## 5-Hydroxytryptophan

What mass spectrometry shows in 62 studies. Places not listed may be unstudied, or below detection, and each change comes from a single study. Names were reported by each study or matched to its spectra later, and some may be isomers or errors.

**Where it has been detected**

* feces (Mus musculus): 8 studies
* feces (Homo sapiens): 6 studies
* blood serum (Mus musculus): 6 studies
* urine (Homo sapiens): 5 studies
* blood serum (Homo sapiens): 3 studies
* blood plasma (Homo sapiens): 3 studies
* colon contents (Mus musculus): 3 studies
* liver (Mus musculus): 3 studies
* blood plasma (Mus musculus): 2 studies
* colon (Mus musculus): 2 studies
* whole organism (Bombyx mori): 1 study
* blood serum (Bos grunniens): 1 study
* jejunum (Bos grunniens): 1 study
* jejunum (Bos grunniens with Escherichia coli): 1 study
* jejunum (Bos grunniens with Escherichia coli with Pediococcus pentosaceus): 1 study
* cultured cells (Chaetoceros affinis): 1 study
* blood plasma (Gallus gallus): 1 study
* blood plasma (Gallus gallus with Mycoplasma synoviae): 1 study
* cultured cells (Gephyrocapsa oceanica): 1 study
* HCCLM3 cells (Homo sapiens): 1 study
* colorectal tumor (Homo sapiens): 1 study
* cerebrospinal fluid (Homo sapiens with Trypanosoma brucei): 1 study
* blood plasma (Homo sapiens with Trypanosoma brucei): 1 study
* cerebrospinal fluid (Homo sapiens): 1 study
* duodenal contents (Mus musculus): 1 study
* jejunal contents (Mus musculus): 1 study
* ileal contents (Mus musculus): 1 study
* brain (Mus musculus): 1 study
* medial prefrontal cortex (Mus musculus): 1 study
* heart (Mus musculus): 1 study
* colonic contents (Mus musculus): 1 study
* hemolymph (Plagiodera versicolora): 1 study
* cultured cells (Prymnesium polylepis): 1 study
* blood serum (Rattus norvegicus): 1 study
* liver (Rattus norvegicus): 1 study
* feces (Rattus norvegicus): 1 study
* intestine (Seriola dumerili): 1 study

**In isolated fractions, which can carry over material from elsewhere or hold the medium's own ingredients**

* coral reef seawater, dissolved organic matter (microbial community): 1 study

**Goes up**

* indeterminate chronic Chagas disease vs healthy donors — human blood plasma — 3.6x (n=25)
* mild Chagas cardiomyopathy vs healthy donors — human blood plasma — 3.9x (n=12)
* podophyllotoxin (20 mg/kg/day) vs control — serum of Sprague-Dawley rats — 1.8x (n=7)
* nitrogen stress vs nutrient replete — cultured cells of the haptophyte Prymnesium (Chrysochromulina) polylepis CCMP1757 — 2.2x (n=3)
* inflammatory bowel disease vs healthy controls — human feces — 3x (n=43)

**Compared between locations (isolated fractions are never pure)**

* striatum vs cortex, saline controls — Rattus norvegicus — 3.4x higher (n=5)